Lipids in greater omentum adipose tissue of Bamaxiang pigs

This study sampled visceral fat from the greater omentum, the apron of tissue hanging from the stomach, in adult female Bamaxiang pigs. The fat was extracted and profiled by untargeted reversed-phase LC-MS/MS in negative ion mode. This mode captures free fatty acids and phospholipids but few triglycerides.

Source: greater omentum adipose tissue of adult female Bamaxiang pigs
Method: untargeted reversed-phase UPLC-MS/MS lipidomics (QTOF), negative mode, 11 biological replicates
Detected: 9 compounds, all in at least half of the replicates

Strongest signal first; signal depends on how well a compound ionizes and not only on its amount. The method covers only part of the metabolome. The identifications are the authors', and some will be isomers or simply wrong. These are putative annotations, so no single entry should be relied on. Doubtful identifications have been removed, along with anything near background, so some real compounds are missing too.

1. Oleic acid
2. PS 18:0_20:4
3. Linoleic acid
4. PE P-18:0_22:6
5. Taurine
6. PE P-18:0/22:4
7. LPE 18:0
8. Stearic acid
9. 9,10-DiHOME

Oleic acid, an arachidonate-containing phosphatidylserine and linoleic acid lead the list. Taurine and ethanolamine plasmalogens are also prominent. The omentum contains lymphoid milky spots and blood vessels, so some signal may come from cells other than adipocytes.